**3'-UMP**

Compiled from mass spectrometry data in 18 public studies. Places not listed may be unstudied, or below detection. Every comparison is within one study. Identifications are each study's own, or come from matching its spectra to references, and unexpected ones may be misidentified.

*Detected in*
- liver (Mus musculus); 2 studies
- whole body (Drosophila melanogaster); 1 study
- HEK293 cells (Homo sapiens); 1 study
- bronchial epithelial lining fluid (Homo sapiens); 1 study
- PC-3M cells (Homo sapiens); 1 study
- leukocytes (Homo sapiens); 1 study
- pancreas (Homo sapiens); 1 study
- ISE6 cells (Ixodes scapularis); 1 study
- ISE6 cells (Ixodes scapularis with Anaplasma phagocytophilum); 1 study
- ISE6 cells (Ixodes scapularis with Borrelia burgdorferi); 1 study
- ISE6 cells (Ixodes scapularis with Rickettsia buchneri); 1 study
- seed (Medicago truncatula); 1 study
- MSIE cells (Mus musculus); 1 study
- cecal contents (Mus musculus); 1 study
- prostate (Mus musculus); 1 study
- cecal content (Rattus norvegicus); 1 study
- cultured cells (Saccharomyces cerevisiae); 1 study
- cultured cells (Streptococcus pneumoniae); 1 study
- heart (Sus scrofa); 1 study

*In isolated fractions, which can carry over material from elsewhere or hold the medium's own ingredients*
- cultured cells, culture medium (Streptomyces sp. HU2014); 1 study

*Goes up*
- Hi-MYC vs wild type, both on control diet — dorsolateral prostate lobes of 24-week-old FVB mice — 5.6× (n=6)
- Hi-MYC vs wild type, both on high-fat diet — dorsolateral prostate lobes of 24-week-old FVB mice — 5.6× (n=6)

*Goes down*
- spxB mutant vs wild type — Streptococcus pneumoniae D39 cells grown in chemically defined medium — 2.4× (n=6)
- spxB lctO double mutant vs wild type — Streptococcus pneumoniae D39 cells grown in chemically defined medium — 1.9× (n=6)
- 2 mM butyrate (2 days) vs untreated — immortalized mouse small intestinal epithelial (MSIE) cells — 2.5× (n=4)
- PDAC tumor vs non-tumor pancreatic tissue — pancreatic tissue from patients with pancreatic ductal adenocarcinoma — 2× (n=33)
- KMT9α siRNA knockdown vs control siRNA (72 h) — human PC-3M prostate cancer cells — 5.8× (n=6)